== PA 34:1 ==

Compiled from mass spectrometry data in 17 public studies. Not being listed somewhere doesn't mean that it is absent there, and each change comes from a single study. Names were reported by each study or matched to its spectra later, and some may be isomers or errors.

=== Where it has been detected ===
* cultured cells (Bordetella pertussis) — 1 study
* cultured cells (Escherichia coli) — 1 study
* MDA-MB-468 cells (Homo sapiens) — 1 study
* skeletal muscle (Homo sapiens) — 1 study
* N/TERT-1 cells (Homo sapiens) — 1 study
* THP-1 macrophages (Homo sapiens) — 1 study
* gastrocnemius muscle (Mus musculus) — 1 study
* C2C12 cells (Mus musculus) — 1 study
* heart (Mus musculus) — 1 study
* inner ear (Mus musculus) — 1 study
* brown adipose tissue (Mus musculus) — 1 study
* liver (Mus musculus) — 1 study
* cultured cells (Mycolicibacterium smegmatis) — 1 study
* cultured cells (Pseudomonas aeruginosa) — 1 study
* cultured cells (Saccharomyces cerevisiae) — 1 study
* tuber (Solanum tuberosum) — 1 study
* cultured cells (Sulfitobacter sp.) — 1 study

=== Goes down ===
* 22 h vs 18 h 45 min of bioreactor culture [cells of Bordetella pertussis Tohama I grown in batch bioreactor culture in chemically defined Stainer-Scholte-derived medium]: 1.6-fold (n=3)